== Small molecules in rhizosphere soil of well-watered pot-grown plants, first conditioning generation (GC-MS) ==

This sample is soil that clung firmly to plant roots in pots, within about 2 mm of the root surface. It was brushed off, sieved, freeze-dried and extracted for untargeted gas chromatography–mass spectrometry. These plants were kept well watered and were the first of several successive generations used to condition the soil. The material is a mix of root exudates, microbial products and soil organic matter, not the plant itself.

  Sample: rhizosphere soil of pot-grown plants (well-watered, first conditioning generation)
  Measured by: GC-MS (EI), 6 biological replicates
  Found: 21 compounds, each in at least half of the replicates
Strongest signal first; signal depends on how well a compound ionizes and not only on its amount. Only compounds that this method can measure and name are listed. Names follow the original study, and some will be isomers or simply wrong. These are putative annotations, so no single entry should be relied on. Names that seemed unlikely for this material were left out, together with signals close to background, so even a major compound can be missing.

1. Malonic acid
2. Palmitic acid
3. Stearic acid
4. Sucrose
5. MG 16:0
6. Glycerol
7. MG 18:0
8. Fructose
9. Phosphate
10. Myristic acid
11. Oxalic acid
12. Galactose
13. Tetracosanol
14. Hexacosanol
15. beta-Sitosterol
16. Stigmasterol
17. Glycerol 3-phosphate
18. Mannitol
19. Arachidic acid
20. Campesterol
21. Heptadecanoic acid

Free fatty acids (palmitic, stearic) and their monoacylglycerols sit near the top with malonic acid, alongside the sugars sucrose and fructose and glycerol. Plant sterols (beta-sitosterol, stigmasterol, campesterol) and long-chain fatty alcohols such as tetracosanol and hexacosanol are also detected, as expected for soil around roots.